**TG 57:6**

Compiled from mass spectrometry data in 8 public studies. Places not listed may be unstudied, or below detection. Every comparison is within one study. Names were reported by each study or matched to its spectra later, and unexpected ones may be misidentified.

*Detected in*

young adult (Caenorhabditis elegans) [1 study]
adult (Caenorhabditis elegans) [1 study]
Huh7 cells (Homo sapiens) [1 study]
breast milk (Homo sapiens) [1 study]
blood plasma (Homo sapiens) [1 study]
esophageal squamous cell carcinoma cells (Homo sapiens) [1 study]
blood serum (Homo sapiens) [1 study]
monocyte-derived macrophages (Homo sapiens with Mycobacterium tuberculosis) [1 study]